## Small molecules across the stages of an industrial saponification wastewater treatment plant

Cell-free filtrates (0.2 µm) were taken at five points of one treatment plant: raw water, then an activated sludge module (aeration tank, secondary sedimentation tank), then a contact oxidation module (contact oxidation reactor, final sedimentation tank). The wastewater is highly saline and contains chlorinated organics such as dichloropropane, dichloroisopropyl ether and chloroacetone. Each filtrate was profiled by reverse-phase liquid chromatography–mass spectrometry.

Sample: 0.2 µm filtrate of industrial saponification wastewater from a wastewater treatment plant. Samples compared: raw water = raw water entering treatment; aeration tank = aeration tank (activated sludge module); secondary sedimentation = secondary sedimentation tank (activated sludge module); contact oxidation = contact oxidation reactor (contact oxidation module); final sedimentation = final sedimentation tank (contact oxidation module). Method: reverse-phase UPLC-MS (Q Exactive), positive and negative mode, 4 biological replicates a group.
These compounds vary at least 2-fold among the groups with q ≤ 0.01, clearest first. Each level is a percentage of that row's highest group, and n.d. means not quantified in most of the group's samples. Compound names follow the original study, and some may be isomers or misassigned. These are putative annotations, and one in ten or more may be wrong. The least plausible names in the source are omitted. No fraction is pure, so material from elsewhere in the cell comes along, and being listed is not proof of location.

| molecule | raw water | aeration tank | secondary sedimentation | contact oxidation | final sedimentation |
| --- | --- | --- | --- | --- | --- |
| Pantothenic acid | <1 | 100 | <1 | 17 | <1 |
| Succinic acid | <1 | 100 | 1 | 1 | 1 |
| 3-Isopropylmalic acid | 100 | 17 | 21 | 10 | 2 |
| 3-Hydroxybutyric acid | 100 | 10 | 8 | 8 | 8 |
| 2,3-Dihydroxyisovaleric acid | 100 | 10 | 9 | 10 | 11 |
| Azelaic acid | 100 | 56 | 62 | 36 | 9 |

3-Isopropylmalic, 3-hydroxybutyric and 2,3-dihydroxyisovaleric acids are highest in the raw water and fall sharply from the aeration tank onward. Azelaic acid declines more gradually and is lowest after final sedimentation. Pantothenic and succinic acids instead peak in the aeration tank, with succinic acid barely detected at any other stage.